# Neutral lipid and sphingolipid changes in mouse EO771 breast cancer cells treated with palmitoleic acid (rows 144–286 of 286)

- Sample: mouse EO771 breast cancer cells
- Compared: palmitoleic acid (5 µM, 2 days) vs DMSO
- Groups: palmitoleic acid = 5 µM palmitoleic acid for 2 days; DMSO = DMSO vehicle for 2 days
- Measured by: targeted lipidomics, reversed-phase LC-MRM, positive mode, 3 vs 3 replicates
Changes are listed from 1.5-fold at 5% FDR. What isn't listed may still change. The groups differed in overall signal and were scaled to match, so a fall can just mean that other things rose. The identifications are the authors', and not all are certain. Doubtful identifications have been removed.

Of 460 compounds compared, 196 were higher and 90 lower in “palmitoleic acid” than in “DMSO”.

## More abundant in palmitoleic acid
Compound	Factor	Consistent replicates
TG 22:6_30:1	6.6-fold	3/3
TG 20:0_32:2	6.6-fold	3/3
TG 18:0_30:2	6.5-fold	3/3
TG 20:4_36:3	6.5-fold	3/3
TG 18:1_36:4	6.2-fold	3/3
TG 16:0_34:3	6.2-fold	3/3
TG 20:1_36:4	5.8-fold	3/3
TG 18:0_34:3	5.8-fold	3/3
TG 17:0_34:2	5.7-fold	3/3
TG 18:1_36:3	5.6-fold	3/3
TG 20:4_32:1	5.6-fold	3/3
Hex2Cer 18:1;O2/14:0	5.6-fold	3/3
TG 22:5_32:1	5.5-fold	3/3
TG 14:0_36:4	5.5-fold	3/3
TG 18:3_30:1	5.5-fold	3/3
TG 18:2_28:1	5.5-fold	3/3
TG 18:2_35:2	5.4-fold	3/3
HexCer 18:1;O2/20:1	5.3-fold	3/3
TG 18:1_28:1	5.3-fold	3/3
TG 18:1_40:6	5.3-fold	3/3
TG 18:2_36:2	5.2-fold	3/3
Cer 18:1;O2/22:1	5-fold	3/3
TG 17:0_34:3	5-fold	3/3
TG 20:4_36:2	5-fold	3/3
TG 16:1_33:1	4.9-fold	3/3
TG 20:2_36:3	4.9-fold	3/3
TG 16:1_35:1	4.8-fold	3/3
TG 18:1_28:2	4.8-fold	3/3
TG 22:5_36:2	4.7-fold	3/3
TG 18:2_38:3	4.7-fold	3/3
TG 20:3_32:1	4.7-fold	3/3
DG 16:1_18:2	4.6-fold	3/3
TG 22:4_36:2	4.6-fold	3/3
TG 14:0_30:1	4.5-fold	3/3
TG 16:1_36:1	4.5-fold	3/3
TG 18:2_38:4	4.5-fold	3/3
TG 16:0_34:2	4.5-fold	3/3
TG 20:5_36:2	4.4-fold	3/3
TG 22:6_32:1	4.4-fold	3/3
TG 18:3_32:1	4.4-fold	3/3
TG 18:2_38:2	4.3-fold	3/3
TG 18:0_32:3	4.3-fold	3/3
TG 22:4_32:1	4.3-fold	3/3
TG 20:2_36:2	4.2-fold	3/3
TG 20:2_32:1	4.2-fold	3/3
TG 18:0_36:5	4.1-fold	3/3
TG 20:4_34:1	4-fold	3/3
TG 16:1_28:0	4-fold	3/3
TG 18:1_32:1	3.8-fold	3/3
TG 20:1_32:1	3.8-fold	3/3
TG 16:0_30:2	3.8-fold	3/3
TG 16:0_32:3	3.7-fold	3/3
TG 14:0_36:3	3.7-fold	3/3
TG 14:0_32:3	3.7-fold	3/3
TG 18:0_34:2	3.7-fold	3/3
TG 14:0_34:4	3.6-fold	3/3
DG 16:1_20:2	3.6-fold	3/3
Cer 18:1;O2/20:1	3.6-fold	3/3
TG 14:0_38:6	3.5-fold	3/3
TG 16:1_31:1	3.4-fold	3/3
TG 18:1_38:5	3.4-fold	3/3
TG 18:0_36:4	3.4-fold	3/3
TG 22:6_36:1	3.3-fold	3/3
TG 18:1_36:2	3.3-fold	3/3
TG 18:1_38:3	3.2-fold	3/3
TG 18:2_31:1	3.2-fold	3/3
TG 18:2_33:1	3.1-fold	3/3
TG 20:3_36:2	3.1-fold	3/3
TG 14:0_36:5	3.1-fold	3/3
TG 20:5_32:1	3-fold	3/3
TG 22:4_34:1	3-fold	3/3
TG 18:1_40:5	3-fold	3/3
TG 20:5_36:3	2.9-fold	3/3
TG 22:5_34:1	2.9-fold	3/3
TG 18:2_38:5	2.9-fold	3/3
TG 18:2_34:1	2.8-fold	3/3
TG 16:0_38:6	2.8-fold	3/3
TG 18:1_31:1	2.8-fold	3/3
TG 18:1_38:4	2.8-fold	3/3
TG 18:2_40:5	2.7-fold	3/3
TG 20:1_36:2	2.6-fold	3/3
TG 22:4_36:3	2.6-fold	3/3
TG 14:0_33:2	2.6-fold	3/3
DG 14:0_16:1	2.6-fold	3/3
TG 18:3_36:2	2.5-fold	3/3
TG 18:3_34:3	2.4-fold	3/3
TG 18:1_40:4	2.4-fold	3/3
TG 20:3_34:1	2.4-fold	3/3
DG 16:1_18:1	2.4-fold	3/3
TG 20:4_38:2	2.4-fold	3/3
TG 20:4_38:3	2.4-fold	3/3
TG 18:1_38:2	2.3-fold	3/3
TG 22:6_34:1	2.3-fold	3/3
TG 20:5_34:1	2.2-fold	3/3
TG 18:2_34:4	2.2-fold	3/3
Hex2Cer 18:1;O2/24:1	2.2-fold	3/3
TG 20:2_34:1	2.2-fold	3/3
TG 14:0_28:1	2.2-fold	3/3
DG 16:1_20:4	2.2-fold	3/3
TG 18:1_40:2	2.2-fold	3/3
TG 16:0_34:4	2.1-fold	3/3
DG 16:1_18:3	2.1-fold	3/3
TG 16:1_30:0	2.1-fold	3/3
TG 14:0_36:2	2.1-fold	3/3
DG 16:1_22:6	2-fold	3/3
TG 20:4_36:1	1.9-fold	3/3
SM 18:1;O2/22:1	1.9-fold	3/3
TG 14:0_38:4	1.9-fold	3/3
TG 16:0_30:1	1.9-fold	3/3
TG 14:0_38:3	1.9-fold	3/3
Hex2Cer 18:1;O2/16:0	1.9-fold	3/3
TG 18:2_32:3	1.8-fold	3/3
TG 22:5_36:1	1.8-fold	3/3
TG 16:0_36:5	1.7-fold	3/3
Hex2Cer 18:1;O2/20:0	1.7-fold	3/3
TG 18:2_35:1	1.7-fold	3/3
TG 18:1_33:1	1.7-fold	3/3
TG 18:0_30:1	1.7-fold	3/3
TG 20:4_33:1	1.6-fold	3/3
TG 16:0_36:4	1.6-fold	3/3
TG 20:4_33:2	1.6-fold	3/3
TG 17:0_36:3	1.5-fold	3/3
TG 14:0_38:2	1.5-fold	3/3
TG 17:0_30:1	1.5-fold	3/3

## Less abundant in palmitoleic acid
Name	Factor	Consistent replicates
TG 20:3_34:0	1.8-fold	3/3
TG 16:0_31:0	1.8-fold	3/3
DG 18:0_18:2	1.8-fold	3/3
DG 16:0_18:1	1.8-fold	3/3
TG 17:0_30:0	1.8-fold	3/3
SM 18:1;O2/24:0	1.8-fold	3/3
CE 20:0	1.7-fold	3/3
TG 18:3_34:0	1.7-fold	3/3
TG 14:0_33:0	1.7-fold	3/3
TG 14:0_30:0	1.7-fold	3/3
HexCer 18:1;O2/22:0	1.7-fold	3/3
TG 20:5_34:0	1.7-fold	3/3
TG 14:0_36:1	1.7-fold	3/3
TG 16:0_28:0	1.6-fold	3/3
CE 20:3	1.6-fold	3/3
TG 18:1_32:0	1.6-fold	3/3
SM 18:1;O2/18:0	1.5-fold	3/3
CE 18:2	1.5-fold	3/3
TG 16:0_34:1	1.5-fold	3/3